== Central carbon metabolites in mouse J2 macrophages 24 h after cowpox virus infection ==

Immortalized mouse J2 macrophages were infected with cowpox virus at a multiplicity of infection of 0.5 and harvested 24 hours later. Cowpox is an orthopoxvirus, a large DNA virus that replicates in the cytoplasm of the host cell. A targeted LC-MS panel of central carbon metabolites, amino acids, nucleotides and cofactors was measured in cold methanol–water extracts of the cells.

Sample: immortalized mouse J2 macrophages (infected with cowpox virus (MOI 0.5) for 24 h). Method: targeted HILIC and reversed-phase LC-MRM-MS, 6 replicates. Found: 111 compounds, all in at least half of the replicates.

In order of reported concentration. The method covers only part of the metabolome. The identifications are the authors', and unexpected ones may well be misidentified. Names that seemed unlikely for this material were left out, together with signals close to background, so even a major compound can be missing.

rank	name	found_in
1	Alanine	6/6
2	Aspartic acid	6/6
3	Lactic acid	6/6
4	Glutamic acid	6/6
5	Glycine	6/6
6	Glutathione	6/6
7	Threonine	6/6
8	Proline	6/6
9	Glutamine	6/6
10	AMP	6/6
11	Serine	6/6
12	Creatine	6/6
13	Tyrosine	6/6
14	Hypoxanthine	6/6
15	UMP	6/6
16	Choline	6/6
17	Betaine	6/6
18	Phenylalanine	6/6
19	Leucine	6/6
20	UDP-N-acetylglucosamine	6/6
21	Uridine	6/6
22	Inosine	6/6
23	Asparagine	6/6
24	Arginine	6/6
25	Valine	6/6
26	Lysine	6/6
27	Fumaric acid	6/6
28	Malic acid	6/6
29	Glycerophosphoric acid	6/6
30	GABA	6/6
31	Pyruvic acid	6/6
32	Isoleucine	6/6
33	Pyroglutamic acid	6/6
34	Ornithine	6/6
35	NAD+	6/6
36	Methionine	6/6
37	UDP-glucose	6/6
38	ADP	6/6
39	Histidine	6/6
40	Glutathione disulfide	6/6
41	Succinic acid	6/6
42	Uracil	6/6
43	GMP	6/6
44	Tryptophan	6/6
45	Erythrose 4-phosphate	6/6
46	NADH	6/6
47	NADP+	6/6
48	Adenosine	6/6
49	N-Acetylglucosamine 6-phosphate	6/6
50	Argininosuccinic acid	6/6
51	N-Acetylneuraminic acid	6/6
52	GDP	6/6
53	NADPH	6/6
54	Ribose	6/6
55	2-Oxoglutaric acid	6/6
56	UDP	6/6
57	Coenzyme A	6/6
58	GDP-fucose	6/6
59	Glucose	6/6
60	Itaconic acid	6/6
61	S-Adenosylmethionine	6/6
62	2-Hydroxyglutaric acid	6/6
63	ATP	6/6
64	S-Adenosylhomocysteine	6/6
65	Glucose 1-phosphate	6/6
66	Ribose 5-phosphate	6/6
67	Sedoheptulose 7-phosphate	6/6
68	UDP-glucuronic acid	6/6
69	dTMP	6/6
70	Glucose 6-phosphate	6/6
71	Fructose 6-phosphate	6/6
72	Mannose 6-phosphate	6/6
73	Methylmalonic acid	6/6
74	Ribulose 5-phosphate	6/6
75	Thiamine pyrophosphate	6/6
76	Orotic acid	6/6
77	FAD	6/6
78	Glycolic acid	5/6
79	3-Phosphoglyceric acid	6/6
80	Fructose	6/6
81	Creatinine	6/6
82	Glyceric acid	6/6
83	N-Acetylglucosamine 1-phosphate	6/6
84	Glucuronic acid	6/6
85	Fructose 1,6-bisphosphate	6/6
86	Guanosine	6/6
87	NMN	6/6
88	Adenine	6/6
89	Phosphoenolpyruvic acid	6/6
90	dAMP	6/6
91	GTP	6/6
92	Citrulline	6/6
93	Guanine	6/6
94	2,3-Bisphosphoglyceric acid	6/6
95	Gluconic acid	6/6
96	3-Hydroxybutyric acid	6/6
97	2-Phosphoglyceric acid	6/6
98	Dimethylglycine	6/6
99	FMN	6/6
100	ADP-ribose	6/6
101	Nicotinamide riboside	6/6
102	cAMP	6/6
103	2-Hydroxybutyric acid	6/6
104	Cystine	6/6
105	PRPP	6/6
106	Cysteic acid	6/6
107	Acetyl-CoA	6/6
108	Glucosamine 6-phosphate	6/6
109	dUMP	6/6
110	Anthranilic acid	6/6
111	Quinolinic acid	6/6

Alanine, aspartate, lactate and glutamate head the list, with glycine and glutathione close behind. At this low multiplicity of infection, the culture probably contains both infected and uninfected bystander cells.